# Triacylglycerol species in the mouse brain after transient middle cerebral artery occlusion, with and without monocyte depletion

Adult male mice had a sham operation or a transient occlusion of the middle cerebral artery, a model of ischemic stroke followed by reperfusion. Stroke mice received either control liposomes or clodronate liposomes daily from two days before surgery; clodronate liposomes are engulfed by phagocytes and kill them, depleting circulating monocytes that would otherwise enter the injured brain and become macrophages. Five days after surgery the perfused ischemic hemisphere, or the matching hemisphere of sham mice, was analysed for triacylglycerols by liquid chromatography and mass spectrometry in positive ion mode.

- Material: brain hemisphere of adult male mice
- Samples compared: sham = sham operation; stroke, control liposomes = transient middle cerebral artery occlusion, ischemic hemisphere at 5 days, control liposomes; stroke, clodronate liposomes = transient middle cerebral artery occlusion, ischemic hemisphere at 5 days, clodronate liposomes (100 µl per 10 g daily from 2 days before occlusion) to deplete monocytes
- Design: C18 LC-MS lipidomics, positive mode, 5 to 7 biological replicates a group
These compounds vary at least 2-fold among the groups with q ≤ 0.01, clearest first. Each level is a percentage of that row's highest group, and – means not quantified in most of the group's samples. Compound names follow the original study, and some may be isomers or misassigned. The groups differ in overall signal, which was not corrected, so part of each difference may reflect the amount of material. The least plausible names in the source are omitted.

| Molecule | sham | stroke, control liposomes | stroke, clodronate liposomes |
| --- | --- | --- | --- |
| TG 17:0_18:1_22:6 | 8 | 100 | 21 |
| TG 18:0_20:4_22:4 | 12 | 100 | 18 |
| TG 18:0_22:6_22:6 | 14 | 100 | 24 |
| TG 18:0_18:1_20:4 | 25 | 100 | 19 |
| TG 18:1_22:6_22:6 | 19 | 100 | 29 |
| TG 18:0_18:1_22:6 | 23 | 100 | 29 |
| TG 18:1_18:1_22:6 | 23 | 100 | 28 |
| TG 18:0_18:0_22:6 | 22 | 100 | 27 |
| TG 14:0_16:0_22:6 | 26 | 100 | 41 |
| TG 16:0_22:4_22:6 | 27 | 100 | 29 |

Every varying triacylglycerol carries at least one polyunsaturated chain, mostly docosahexaenoic acid (22:6) or arachidonic/adrenic acid (20:4, 22:4), and each is highest in stroke brains given control liposomes. For all but TG 18:0_18:1_20:4, the clodronate group sits between sham and control-liposome stroke; for that species it is lowest. Because the whole ischemic hemisphere was sampled, differences in lesion size between animals can also affect these levels.